# Intracellular metabolites of young Coscinodiscus radiatus diatom cells in control medium

Young cells of the bloom-forming marine diatom Coscinodiscus radiatus, taken from cultures less than 20 days old, were largely freed of bacteria and kept for three days in f/2 seawater medium enriched with silicate and eight amino acids. The cell pellets were extracted with methanol and profiled by reverse-phase LC-MS. The compounds reported form a panel of annotated metabolites, many tied to the methionine cycle and related sulfur and methyl-group metabolism.

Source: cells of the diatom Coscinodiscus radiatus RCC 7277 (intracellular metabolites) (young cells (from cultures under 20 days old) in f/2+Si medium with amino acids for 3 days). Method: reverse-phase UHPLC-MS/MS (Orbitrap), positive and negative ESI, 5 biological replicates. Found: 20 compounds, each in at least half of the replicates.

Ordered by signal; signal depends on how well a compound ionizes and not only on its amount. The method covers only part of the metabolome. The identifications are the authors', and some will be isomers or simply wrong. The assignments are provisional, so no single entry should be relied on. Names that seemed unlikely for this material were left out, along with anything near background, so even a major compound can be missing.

Dimethylsulfoniopropionate
2,3-Dihydroxypropane-1-sulfonic acid
Betaine
CAR 2:0
Choline
Phenylalanine
Glutamic acid
Arginine
Methionine
Carnitine
5'-Methylthioadenosine
Methionine sulfoxide
N6-Methyladenosine
Spermidine
Ornithine
Adenosine
Adenine
S-Adenosylhomocysteine
Taurine
EPA

Two sulfur-containing compatible solutes, dimethylsulfoniopropionate (DMSP) and 2,3-dihydroxypropane-1-sulfonate, lead the ranking, followed by the osmolyte betaine, acetylcarnitine and choline. Ion intensities also depend on how well each compound ionizes, so ranks across different chemical classes are only approximate. This is a selected panel rather than a full survey of the metabolome.